Shoot lipids of Arabidopsis ire1a ire1b double mutant versus wild-type seedlings grown on 100 ng/ml tunicamycin

Seedlings of Arabidopsis were grown for 14 days on 100 ng/ml tunicamycin, an inhibitor of N-linked glycosylation that causes sustained endoplasmic reticulum stress. Shoots of wild-type Col-0 were compared with an ire1a ire1b double mutant (SALK_002316 / GABI_638B07 alleles) that lacks both IRE1 stress sensors, which drive the unfolded protein response partly through splicing of bZIP60. Apolar lipids were measured by reversed-phase LC-MS/MS in positive ion mode.

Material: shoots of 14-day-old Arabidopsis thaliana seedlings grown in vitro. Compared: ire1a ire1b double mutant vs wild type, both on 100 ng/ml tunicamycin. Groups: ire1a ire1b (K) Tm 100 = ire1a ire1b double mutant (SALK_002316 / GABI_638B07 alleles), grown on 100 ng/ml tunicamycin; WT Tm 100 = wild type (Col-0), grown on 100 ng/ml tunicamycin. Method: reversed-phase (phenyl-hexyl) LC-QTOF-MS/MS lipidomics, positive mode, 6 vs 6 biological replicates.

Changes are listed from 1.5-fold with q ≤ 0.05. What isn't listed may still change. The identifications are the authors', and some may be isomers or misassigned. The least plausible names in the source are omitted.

Of 102 compounds tested, 19 were higher and 8 lower in “ire1a ire1b (K) Tm 100” than in “WT Tm 100”.

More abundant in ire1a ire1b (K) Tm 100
Molecule	Fold	Consistent replicates
TG 18:1_20:1_22:1	19×	6/6
TG 18:1_18:1_20:1	16×	6/6
TG 18:1_20:1_20:1	14×	6/6
TG 18:2_18:2_20:1	14×	6/6
TG 18:1_18:2_20:1	13×	6/6
TG 16:0_18:1_20:1	13×	6/6
TG 18:2_20:1_20:1	12×	6/6
TG 16:0_18:2_20:1	8.7×	6/6
TG 18:2_18:3_20:1	7.6×	6/6
TG 18:3_18:3_20:1	4.1×	6/6
TG 16:0_16:0_18:1	3.4×	6/6
TG 16:0_18:1_18:2	3.2×	6/6
TG 16:0_16:0_18:3	2.7×	6/6
TG 16:0_16:0_18:2	2.7×	6/6
DG 16:3_18:3	2.5×	5/6
TG 16:0_18:2_18:2	2×	6/6
TG 16:0_18:2_18:3	1.6×	6/6
Cer 18:1;O3/26:0;O	1.5×	6/6
Cer 18:1;O3/22:0;O	1.5×	6/6

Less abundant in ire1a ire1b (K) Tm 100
Molecule	Fold	Consistent replicates
HexCer 18:1;O3/22:0;O	2×	6/6
SQDG 16:0_18:3	1.9×	6/6
SE 28:1/18:2	1.8×	6/6
DGDG 16:0_18:1	1.8×	6/6
SE 29:1/16:0	1.7×	6/6
DGDG 16:0_18:2	1.6×	6/6
DGDG 18:1_18:3	1.6×	6/6
DGDG 16:0_18:3	1.5×	5/6

Triacylglycerols dominate the increases in the mutant, led by species containing eicosenoic acid (20:1). This fatty acid is characteristic of Arabidopsis seed oil, so part of the rise may reflect seed reserves retained by stunted seedlings. Among the decreases are the plastid membrane lipids DGDG and SQDG, together with sterol esters and a hydroxylated hexosylceramide.